Ectoine

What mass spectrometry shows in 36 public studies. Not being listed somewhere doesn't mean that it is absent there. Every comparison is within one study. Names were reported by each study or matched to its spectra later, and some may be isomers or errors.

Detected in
• blood plasma (Homo sapiens) — 8 studies
• urine (Homo sapiens) — 5 studies
• blood serum (Homo sapiens) — 4 studies
• feces (Homo sapiens) — 2 studies
• blood serum (Mus musculus) — 2 studies
• blood plasma (Mus musculus) — 2 studies
• cultured cells (Chaetoceros affinis) — 1 study
• feces (Felis catus) — 1 study
• mycelium (Kitasatospora aureofaciens) — 1 study
• feces (Mus musculus) — 1 study
• cultured cells (Phaeodactylum tricornutum) — 1 study
• blood serum (Rattus norvegicus) — 1 study
• cultured cells (Thalassiosira pseudonana) — 1 study
• salt marsh sediment (microbial community) — 1 study
• soil (microbial community with Glycine max) — 1 study
• coastal seawater (microbial community) — 1 study
• seawater (microbial community) — 1 study

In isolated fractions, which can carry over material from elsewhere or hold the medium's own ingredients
• cultured cells, culture medium (Streptomyces sp. HU2014) — 1 study
• cultured cells, culture medium (Thalassiosira pseudonana with Ruegeria pomeroyi) — 1 study
• seawater, dissolved fraction (microbial community) — 1 study
• coral reef seawater, dissolved organic matter (microbial community) — 1 study

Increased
• primary tolerant transplant recipients vs their healthy sibling donors [blood plasma of adults]: 2.3× (n=18)
• Charles River (hyperparasitemia-susceptible) vs Jackson (resistant) vendor mice [blood serum of 7-week-old female C57BL/6 mice]: 2.2× (n=6)
• nitrogen stress vs nutrient replete [cultured cells of the haptophyte Prymnesium (Chrysochromulina) polylepis CCMP1757]: 2.3× (n=3)
• 60 PSU vs 35 PSU salinity (24 h) [cells of Phaeodactylum tricornutum CCMP 2561 cultures]: 6.4× (n=4)
• 60 PSU vs 35 PSU salinity (96 h) [cells of Phaeodactylum tricornutum CCMP 2561 cultures]: 7.5× (n=5)
• 60 PSU vs 35 PSU salinity (24 h) [cells of Thalassiosira pseudonana CCMP 1335 cultures]: 5.6× (n=5)
• 60 PSU vs 35 PSU salinity (96 h) [cells of Thalassiosira pseudonana CCMP 1335 cultures]: 9.2× (n=4)
• ultra-processed diet vs unprocessed diet (2 weeks each, crossover) [urine (spot and 24-h) of adults in an inpatient feeding trial]: 2.3× (n=20)

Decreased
• transplant recipients at acute GvHD onset vs healthy sibling donors [EDTA blood plasma of adults]: 1.6× (n=12)
• podophyllotoxin (20 mg/kg/day) vs control [serum of Sprague-Dawley rats]: 24× (n=7)